## PC O-31:0

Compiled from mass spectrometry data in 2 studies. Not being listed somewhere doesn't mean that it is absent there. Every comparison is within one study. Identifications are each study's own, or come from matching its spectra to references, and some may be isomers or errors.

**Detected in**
- esophageal squamous cell carcinoma cells (Homo sapiens) — 1 study
- ovary (Mytilus edulis) — 1 study
- testis (Mytilus edulis) — 1 study

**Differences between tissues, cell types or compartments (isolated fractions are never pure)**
- Mytilus edulis | ovary vs testis | 10-fold higher (n=43)